Title: Cysteic acid

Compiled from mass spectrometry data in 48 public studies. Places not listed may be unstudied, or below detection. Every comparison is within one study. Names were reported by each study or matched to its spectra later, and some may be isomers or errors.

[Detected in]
• blood serum (Homo sapiens)  4 studies
• feces (Homo sapiens)  4 studies
• feces (Mus musculus)  4 studies
• cecal contents (Mus musculus)  2 studies
• liver (Mus musculus)  2 studies
• taproot (Beta vulgaris)  1 study
• liver (Eleutheronema tetradactylum)  1 study
• feces (Felis catus)  1 study
• feces (Gallus gallus)  1 study
• cultured cells (Gephyrocapsa oceanica)  1 study
• HEK293 cells (Homo sapiens)  1 study
• saliva (Homo sapiens)  1 study
• monocytes (Homo sapiens)  1 study
• pluripotent stem cells (Homo sapiens)  1 study
• urine (Homo sapiens)  1 study
• Ramos cells (Homo sapiens)  1 study
• PC-3M cells (Homo sapiens)  1 study
• breast milk (Homo sapiens)  1 study
• patient-derived xenograft tumor (Homo sapiens with Mus musculus)  1 study
• breast tumor (Homo sapiens)  1 study
• MCF-7 cells (Homo sapiens)  1 study
• MDA-MB-231 cells (Homo sapiens)  1 study
• glioblastoma xenograft (Homo sapiens with Mus musculus)  1 study
• pancreas (Homo sapiens)  1 study
• blood plasma (Mus musculus)  1 study
• lung (Mus musculus)  1 study
• J2 macrophages (Mus musculus)  1 study
• J2 macrophages (Mus musculus with Cowpox virus)  1 study
• prostate (Mus musculus)  1 study
• placenta (Mus musculus)  1 study
• embryonic fibroblasts (Mus musculus)  1 study
• striatum (Mus musculus)  1 study
• grain (Oryza sativa)  1 study
• colon (Rattus norvegicus)  1 study
• cecal content (Rattus norvegicus)  1 study
• leaf (Vitis vinifera)  1 study
• supragingival dental plaque (microbial community with Homo sapiens)  1 study

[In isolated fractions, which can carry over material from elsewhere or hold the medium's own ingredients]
• duodenum, mucus (Camelus bactrianus)  1 study
• jejunum, mucus (Camelus bactrianus)  1 study
• ileum, mucus (Camelus bactrianus)  1 study
• cultured cells, culture medium (Enterococcus faecalis)  1 study
• Ect1/E6E7 cells, culture medium (Homo sapiens with Lactobacillus crispatus)  1 study
• HepaRG cells, culture medium (Homo sapiens)  1 study
• cultured cells, culture medium (Lactobacillus crispatus)  1 study
• cultured cells, culture medium (Morganella morganii)  1 study
• cultured cells, culture medium (Proteus mirabilis)  1 study
• cultured cells, culture medium (Providencia stuartii)  1 study
• seawater, dissolved fraction (microbial community)  1 study
• coral reef seawater, dissolved organic matter (microbial community)  1 study

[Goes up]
• preventive D-lactate-free probiotic vs none, both with DSS colitis, in feces of adult C57BL/6J mice: 3.1-fold (n=10)
• therapeutic D-lactate-free probiotic vs none, both with DSS colitis, in feces of adult C57BL/6J mice: 3.5-fold (n=10)
• high-fat high-sucrose diet vs low-fat low-sucrose diet, in liver of C57BL/6 mice: 1.6-fold (n=8)

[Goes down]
• Envigo (hyperparasitemia-susceptible) vs Jackson (resistant) vendor mice, in cecal content of 7-week-old female C57BL/6 mice: 2.4-fold (n=6)
• Pkm2 knockout (4-hydroxytamoxifen-induced Cre-ER) vs wild type, in immortalized mouse embryonic fibroblasts (Pkm2 floxed, Cre-ER): 1.9-fold (n=4)
• DSS-induced colitis vs untreated control, in feces of adult C57BL/6J mice: 2.2-fold (n=8)
• antibiotic treatment vs untreated, in feces of female C57BL/6J mice: 7.4-fold (n=8)
• black rice varieties vs brown rice varieties, in mature unmilled grains of Asian rice (Oryza sativa) varieties: 1.8-fold (n=4)
• red rice varieties vs brown rice varieties, in mature unmilled grains of Asian rice (Oryza sativa) varieties: 2-fold (n=4)
• 10 µM tebufenpyrad (24 h) vs DMSO control, in culture medium of human HepaRG cells: 2.1-fold (n=3)
• PDAC tumor vs non-tumor pancreatic tissue, in pancreatic tissue from patients with pancreatic ductal adenocarcinoma: 2-fold (n=33)

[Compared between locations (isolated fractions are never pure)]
• ileal vs duodenal Peyer's patches, in Camelus bactrianus mucus: 2.1-fold lower (n=6)